# TG 20:1_34:1

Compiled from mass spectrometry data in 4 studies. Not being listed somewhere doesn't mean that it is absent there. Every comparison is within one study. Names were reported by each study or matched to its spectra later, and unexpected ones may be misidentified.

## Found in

* N/TERT-1 cells (Homo sapiens) — 1 study
* blood serum (Homo sapiens) — 1 study
* blood plasma (Homo sapiens) — 1 study
* EO771 cells (Mus musculus) — 1 study